PC P-38:5

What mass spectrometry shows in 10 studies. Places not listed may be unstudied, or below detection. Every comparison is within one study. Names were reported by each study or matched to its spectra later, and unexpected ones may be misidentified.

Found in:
- blood plasma (Homo sapiens) [2 studies]
- skeletal muscle (Homo sapiens) [1 study]
- heart left ventricle (Homo sapiens) [1 study]
- breast milk (Homo sapiens) [1 study]
- blood plasma (Homo sapiens with Plasmodium falciparum) [1 study]
- monocyte-derived macrophages (Homo sapiens with Mycobacterium tuberculosis) [1 study]
- gastrocnemius muscle (Mus musculus) [1 study]
- liver (Mus musculus) [1 study]
- blood serum (Mus musculus) [1 study]